## Ser-Asp

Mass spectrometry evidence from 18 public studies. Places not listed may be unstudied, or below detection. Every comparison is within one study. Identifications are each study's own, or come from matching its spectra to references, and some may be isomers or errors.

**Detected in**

feces (Mus musculus) — 2 studies
intestinal contents (Cyprinus carpio) — 1 study
larva (Danio rerio) — 1 study
liver (Eleutheronema tetradactylum) — 1 study
liver (Homo sapiens) — 1 study
vagina (Homo sapiens) — 1 study
diabetic foot ulcer (Homo sapiens with Staphylococcus aureus) — 1 study
feces (Homo sapiens) — 1 study
liver (Mus musculus) — 1 study
feces (Mus musculus with Rhizopus microsporus) — 1 study
cecal contents (Mus musculus) — 1 study
tumor-associated macrophages (Mus musculus) — 1 study
4T1 tumor (Mus musculus) — 1 study
intestinal contents (Mus musculus) — 1 study
intestinal contents (Mus musculus with Escherichia coli) — 1 study
gill (Penaeus vannamei) — 1 study

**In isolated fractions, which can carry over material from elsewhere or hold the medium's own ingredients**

cell suspension culture, soluble fraction (Arabidopsis thaliana) — 1 study
cultured cells, outer membrane vesicles (Lactococcus lactis) — 1 study
cultured cells, culture medium (Rhizopus microsporus) — 1 study
cultured cells, culture medium (Saccharomyces cerevisiae) — 1 study
cultured cells, culture medium (Saccharomyces cerevisiae with Weissella confusa) — 1 study
cultured cells, culture medium (Weissella confusa) — 1 study

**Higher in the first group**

Btg2 knockout vs wild type, both after hepatic ischemia-reperfusion [liver of mice after hepatic ischemia-reperfusion]: 1.7× (n=5)